**Golgi lipid changes in SGMS1-knockout human Huh7 hepatoma cells**

Golgi fractions were enriched from Huh7 human hepatoma cells lacking sphingomyelin synthase 1 (SGMS1, knocked out by CRISPR) and from parental cells, and their lipids were compared by targeted LC-MS/MS. SMS1 is a Golgi enzyme that converts ceramide and phosphatidylcholine into sphingomyelin and diacylglycerol.

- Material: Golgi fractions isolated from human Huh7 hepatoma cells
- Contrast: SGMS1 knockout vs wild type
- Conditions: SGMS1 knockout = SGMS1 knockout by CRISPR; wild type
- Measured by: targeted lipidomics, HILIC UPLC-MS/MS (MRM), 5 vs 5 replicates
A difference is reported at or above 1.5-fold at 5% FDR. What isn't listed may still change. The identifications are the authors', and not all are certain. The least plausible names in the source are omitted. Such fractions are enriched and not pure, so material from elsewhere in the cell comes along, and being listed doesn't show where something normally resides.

Of 136 compounds tested, 4 were higher and 8 lower in “SGMS1 knockout” than in “wild type”.

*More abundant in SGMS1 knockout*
compound	factor
HexCer 18:1;O2/16:0	3.7×
HexCer 18:1;O2/18:0	3.6×
HexCer 18:1;O2/20:0	2.7×
HexCer 18:1;O2/22:0	2.2×

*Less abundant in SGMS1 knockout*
metabolite	factor
SM 18:1;O2/22:0	26×
SM 18:1;O2/20:0	7.4×
SM 18:1;O2/18:0	5.1×
SM 18:1;O2/14:0	5×
SM 18:1;O2/16:0	4.5×
SM 18:1;O2/18:1	3.3×
SM 18:1;O2/16:1	2.8×
PE 16:0_22:5	1.6×

All of the listed sphingomyelin species fall in the knockout Golgi, by about 2.8- to 26-fold, with SM d18:1/22:0 falling most. Hexosylceramides with 16- to 22-carbon acyl chains rise 2- to 4-fold, which fits ceramide being channelled into glycosphingolipid synthesis when sphingomyelin cannot be made. The knockout is a single edited line, and the Golgi preparation is a crude enrichment.